== Lipid species identified in mouse plasma by reverse-phase LC-MS/MS (chow and choline-deficient high-fat diet) ==

Male C57BL/6NTac mice were fed either chow or a choline-deficient, L-amino acid-defined, high-fat diet for 12 weeks, a regimen that quickly produces steatohepatitis and liver fibrosis. Plasma from heart blood was extracted and analysed by reverse-phase liquid chromatography on an Orbitrap mass spectrometer in positive ion mode. Lipids are reported at species level, as total carbons and double bonds, without assigning individual fatty acyl chains. The list combines identifications from both diet groups.

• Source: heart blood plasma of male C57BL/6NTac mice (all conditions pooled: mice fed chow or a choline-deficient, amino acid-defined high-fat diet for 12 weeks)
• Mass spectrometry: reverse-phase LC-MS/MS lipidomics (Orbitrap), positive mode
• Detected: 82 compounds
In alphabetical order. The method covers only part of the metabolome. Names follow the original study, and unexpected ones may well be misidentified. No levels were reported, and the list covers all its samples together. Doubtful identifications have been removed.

CE 20:4; Cer 35:1;O2; Cer 40:1;O2; Cer 42:1;O2; Cer 42:2;O2; LPC 14:0; LPC 15:0; LPC 16:0; LPC 16:1; LPC 18:0; LPC 18:1; LPC 18:2; LPC 18:3; LPC 20:0; LPC 20:1; LPC 20:2; LPC 20:3; LPC 20:4; LPC 20:5.
LPC 22:0; LPC 22:1; LPC 22:5; LPC 22:6; LPC 24:1; LPE 18:1; LPE 18:2; LPE 20:4; LPE 20:5; LPE 22:6; PC 32:1; PC 32:2; PC 33:0; PC 33:2; PC 34:0; PC 34:1; PC 34:2; PC 34:3; PC 35:1.
PC 35:2; PC 35:3; PC 36:1; PC 36:2; PC 36:3; PC 36:4; PC 36:5; PC 37:1; PC 37:2; PC 37:4; PC 37:5; PC 38:2; PC 38:3; PC 38:4; PC 38:5; PC 38:6; PC 38:7; PC 40:5; PC 40:6.
PC 40:7; PE 34:2; PE 38:6; SM 32:1; SM 33:1; SM 34:0;O2; SM 34:1; SM 34:2; SM 35:1; SM 36:0; SM 36:1; SM 38:1; SM 40:0; SM 40:1; SM 40:3; SM 41:1;O2; SM 42:1; SM 42:2; SM 42:3.
TG 50:3; TG 52:3; TG 54:3; TG 54:4; TG 54:5; TG 56:7.

Most identified species are choline-containing phospholipids, including phosphatidylcholines, lysophosphatidylcholines and sphingomyelins, which ionize readily in positive mode. Ceramides, a few lysophosphatidylethanolamines and phosphatidylethanolamines, a cholesteryl ester and several triacylglycerols were also identified. Odd-chain species such as LPC 15:0 and PC 35:x are included.